PA 18:0_18:1

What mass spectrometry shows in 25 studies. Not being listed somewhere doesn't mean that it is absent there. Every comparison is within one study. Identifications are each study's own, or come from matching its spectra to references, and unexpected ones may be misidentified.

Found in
• cultured cells (Candida albicans)	2 studies
• seed (Camellia weiningensis)	1 study
• cultured cells (Candida glabrata)	1 study
• liver (Canis lupus familiaris)	1 study
• lung (Canis lupus familiaris)	1 study
• lung (Canis lupus familiaris with Toxocara canis)	1 study
• CHO-K1 GS cells (Cricetulus griseus)	1 study
• CHO-K1 cells (Cricetulus griseus)	1 study
• CHO-S cells (Cricetulus griseus)	1 study
• CHO DG44 cells (Cricetulus griseus)	1 study
• CHO-DXB11 cells (Cricetulus griseus)	1 study
• liver (Homo sapiens)	1 study
• HCT116 cells (Homo sapiens)	1 study
• A549 cells (Homo sapiens)	1 study
• tear fluid (Homo sapiens)	1 study
• 786-O xenograft tumor (Homo sapiens with Mus musculus)	1 study
• breast milk (Homo sapiens)	1 study
• striatum (Mus musculus)	1 study
• liver (Mus musculus)	1 study
• colon (Mus musculus)	1 study
• skin (Mus musculus)	1 study
• feces (Mus musculus)	1 study
• hippocampus (Mus musculus)	1 study
• skeletal muscle satellite cells (Ovis aries)	1 study
• cardiomyocytes (Rattus norvegicus)	1 study
• backfat (Sus scrofa)	1 study
• liver (Sus scrofa)	1 study
• berry (Vitis vinifera)	1 study

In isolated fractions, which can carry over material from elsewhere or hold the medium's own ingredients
• brain, crude synaptosomal fraction (Rattus norvegicus)	1 study

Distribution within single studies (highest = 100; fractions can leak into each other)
• Rattus norvegicus: fractions of brain: crude synaptosomal fraction 100, synaptic junctions 5, synaptosomes 4

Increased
• ASN2 deletion vs wild type, both 3 h in DMEM [Candida glabrata cells incubated in DMEM]: 1.7x (n=6)
• dry eye disease vs healthy [human tear fluid collected on Schirmer strips]: 3.1x (n=3)

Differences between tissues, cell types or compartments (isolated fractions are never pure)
• synaptosomes vs crude synaptosomal fraction (P2) [Rattus norvegicus brain]: 21x lower (n=8)